== Lipid mediators in bronchoalveolar lavage fluid of C57BL/6 mice 7 days after influenza A X31 infection versus mock ==

C57BL/6 mice were infected in the airways with influenza A X31, a laboratory reassortant that carries the H3N2 surface proteins of A/Aichi/2/68 on the A/Puerto Rico/8/34 backbone, at 200,000 plaque-forming units. Controls received PBS. Lavage fluid from the lungs was analysed by targeted LC-MS/MS for free fatty acids and their oxygenated products (eicosanoids and docosanoids), which are made by cyclooxygenases, lipoxygenases and cytochrome P450 enzymes during inflammation and its resolution. Seven days after infection falls near the height of the inflammatory response.

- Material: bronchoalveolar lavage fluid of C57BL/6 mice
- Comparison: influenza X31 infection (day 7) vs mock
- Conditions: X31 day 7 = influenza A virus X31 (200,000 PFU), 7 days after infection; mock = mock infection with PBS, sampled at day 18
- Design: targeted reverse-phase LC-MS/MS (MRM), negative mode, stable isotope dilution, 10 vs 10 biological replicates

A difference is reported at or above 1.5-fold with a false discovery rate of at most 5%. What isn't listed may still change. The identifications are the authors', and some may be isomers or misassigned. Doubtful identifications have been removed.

Of 49 compounds compared, 18 were higher and 1 lower in “X31 day 7” than in “mock”.

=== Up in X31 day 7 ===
Adrenic acid: 11×; 13-HOTrE: 5.4×; 17-HDoHE: 4.8×; 19,20-DiHDPA: 3.7×; 14-HDoHE: 3.2×; 15-HEPE: 3.2×; 10-HDoHE: 3.2×; Arachidonic acid: 3.1×; 16-HDoHE: 3×; 13-OxoODE: 2.8×; 4-HDoHE: 2.7×; tetranor-12R-HETE: 2.6×; 15-HETrE: 2.6×; 11,12-DiHETrE: 2.4×; 13-HODE: 2.4×; 14,15-DiHETrE: 2.2×; 15-HETE: 2.2×; 12,13-DiHOME: 2×.

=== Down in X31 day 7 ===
LTB4: 8.7×.

The higher rows include free polyunsaturated fatty acids (adrenic and arachidonic acid) and many monohydroxy docosahexaenoic acid products (several HDoHE isomers) together with linoleic acid products such as 13-HODE, 13-oxoODE and 12,13-DiHOME, which fits broad release and lipoxygenase or P450 oxidation of membrane fatty acids in the inflamed airway. LTB4 goes the other way and is lower after infection. The mock animals were sampled only at day 18, so control and infected mice are not exactly age-matched.